7-Methylsulfinylheptyl glucosinolate

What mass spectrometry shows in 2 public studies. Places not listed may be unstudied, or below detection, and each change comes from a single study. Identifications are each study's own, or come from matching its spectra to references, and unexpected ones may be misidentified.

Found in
  leaf (Arabidopsis thaliana) | 1 study
  leaf (Arabidopsis thaliana with Botrytis cinerea) | 1 study
  flower (Arabidopsis thaliana) | 1 study